5-Aminopentanamide

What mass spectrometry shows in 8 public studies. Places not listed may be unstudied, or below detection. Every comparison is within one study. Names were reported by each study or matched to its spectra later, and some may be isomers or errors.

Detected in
  feces (Mus musculus)	3 studies
  feces (Homo sapiens)	2 studies
  colon (Macaca fascicularis)	1 study
  cecal contents (Mus musculus)	1 study
  colonic contents (Mus musculus)	1 study